Negative-mode plasma metabolites of newborn Holstein calves from dams fed a control prepartum diet

Jugular blood plasma was collected on the day of birth from Holstein calves whose dams ate a standard prepartum diet without chromium supplement for the last three weeks of gestation. These calves are the control group of a trial testing whether feeding cows chromium propionate, a trivalent chromium chelate, reduces oxidative stress in their newborns. Plasma extracts were profiled by untargeted reverse-phase LC-MS in negative ion mode.

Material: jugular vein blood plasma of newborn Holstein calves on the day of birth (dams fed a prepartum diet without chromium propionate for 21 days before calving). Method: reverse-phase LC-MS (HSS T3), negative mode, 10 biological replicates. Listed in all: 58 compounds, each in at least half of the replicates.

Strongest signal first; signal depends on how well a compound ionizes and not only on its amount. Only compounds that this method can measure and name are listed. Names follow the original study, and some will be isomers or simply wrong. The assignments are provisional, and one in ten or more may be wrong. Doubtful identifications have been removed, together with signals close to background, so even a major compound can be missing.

1. Allantoin
2. Threonic acid
3. Uridine
4. Citric acid
5. p-Cresol sulfate
6. N-Acetylneuraminic acid
7. 3-Hydroxybutyric acid
8. 4-Hydroxyphenyllactic acid
9. Azelaic acid
10. Succinic acid
11. Taurine
12. Deoxyuridine
13. Malic acid
14. Sebacic acid
15. 9,10-DiHOME
16. Indoxyl sulfate
17. Oleic acid
18. 2-Oxoglutaric acid
19. 3-Hydroxy-3-methylglutaric acid
20. Phenylalanine
21. Dodecanedioic acid
22. LPE P-16:0
23. Phenyllactic acid
24. Estrone sulfate
25. Uracil
26. 3-Methoxy-4-hydroxyphenylglycol sulfate
27. Pimelic acid
28. LPE 16:0
29. gamma-Glu-Val
30. Pregnanolone sulfate
31. LPE P-18:1
32. Glutaric acid
33. Benzoic acid
34. Bilirubin
35. Isovalerylglycine
36. LPE 18:1
37. cis-Aconitic acid
38. Nicotinic acid
39. Tyrosine
40. 4-Pyridoxic acid
41. Docosahexaenoic acid
42. LPE 20:3
43. 3-Aminoisobutyric acid
44. Thymidine
45. Guaiacol sulfate
46. Xanthosine
47. Arachidonic acid
48. Kynurenic acid
49. Arginine
50. N-Acetylphenylalanine
51. LPE 16:1
52. Tiglylglycine
53. Coriolic acid
54. Taurochenodeoxycholic acid
55. Deoxycholic acid
56. LPE 22:6
57. LPE 20:4
58. Glycocholic acid

Allantoin, the end product of purine breakdown that ruminants excrete in large amounts, heads the list, ahead of threonic acid, uridine and citric acid. Several microbial or diet-derived conjugates appear, including p-cresol sulfate, indoxyl sulfate and guaiacol sulfate. Sulfated steroids such as estrone sulfate and pregnanolone sulfate are also detected, consistent with sampling right at birth.